== Fecal metabolites of PBS-gavaged control mice on a standard diet (positive ion mode) ==

Fecal pellets were taken from male C57BL/6 mice on standard chow that were gavaged daily with PBS for two weeks, as controls for mice given Romboutsia ilealis. Extracts were analysed by reverse-phase LC-MS/MS in positive ion mode, which favours phospholipids, sphingoid bases, amines and peptides.

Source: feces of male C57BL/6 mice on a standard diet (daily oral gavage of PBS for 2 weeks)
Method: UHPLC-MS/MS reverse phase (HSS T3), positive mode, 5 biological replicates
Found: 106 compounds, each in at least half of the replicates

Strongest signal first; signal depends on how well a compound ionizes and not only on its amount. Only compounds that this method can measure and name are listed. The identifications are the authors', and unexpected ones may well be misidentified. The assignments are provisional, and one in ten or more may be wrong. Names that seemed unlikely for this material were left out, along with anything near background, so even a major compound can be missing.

LPC 18:0; Phytosphingosine; PE 16:0_18:2; 5-Hydroxyindoleacetic acid; MG 16:0; Palmitoylethanolamide; Sphinganine; PC 16:0_18:2; Hypoxanthine; Urocanic acid; Urobilinogen; 12-Ketodeoxycholic acid; Guanine; Pantothenic acid; LPC 20:4; Pipecolic acid; PC 16:1_18:2; Glutamic acid; Cer 18:1;O2/24:1; PE 16:0_18:1; Glu-Gln; Adenosine; Cer 18:1;O2/22:0.
HexCer 18:1;O2/24:1; DG 16:0_18:2; N-Acetylglucosamine; 9,10-DiHOME; Dimethylglycine; Cholesterol; Ile-Val; trans-4-Hydroxyproline; Ile-Glu; Pyroglutamic acid; Asn-Pro; PE 18:2_18:2; Val-Leu; Leu-Leu; Carnitine; 7-Ketodeoxycholic acid; Glutamine; Phe-Pro; Ile-Leu; Arginine; Thymidine; N6-Acetyllysine; N1-Acetylspermidine.
Gly-Leu; Pro-Thr; Gly-Lys; Pyridoxine; 4-Acetamidobutanoic acid; Leu-Ala; Biotin; Thr-Leu; CAR 4:0; Gly-Trp; Cytidine; Gly-Pro; Thr-Val; Indole-3-carboxaldehyde; Gln-Ile; N-Acetylputrescine; Glycerophosphocholine; N-Acetylhistidine; Ser-Ile; CAR 2:0; DG 18:0_18:2; Pro-Val; Asn-Ile.
Phenylacetylglycine; gamma-Glu-Val; Ile-Thr; Pro-Pro; CAR 3:0; Asn-Val; Indole-3-acetic acid; Methionine sulfoxide; Val-Ile; N-Acetylarginine; His-Leu; Ser-Phe; Val-Met; Indoleacrylic acid; Putrescine; Leu-Ile; 1-Methylguanine; Gln-Phe; 4-Guanidinobutanoic acid; 5'-Methylthioadenosine; Tiglylglycine; N-Acetyltyrosine; Tyramine.
N-Acetylphenylalanine; Ser-Leu; Trimethylamine N-oxide; Thr-Ile; Val-Val; Lys-Pro; Ile-Phe; Ala-Phe; Indolelactic acid; Dihydrouracil; Val-His; N-Acetyltryptophan; Cadaverine; Guanidoacetic acid.

Glycerophospholipids and sphingolipids lead the list, from LPC 18:0 and PE 16:0_18:2 to the sphingoid bases phytosphingosine and sphinganine. Many short dipeptides appear further down, consistent with protein digestion and bacterial proteolysis in the gut, and urobilinogen and keto bile acids also feature.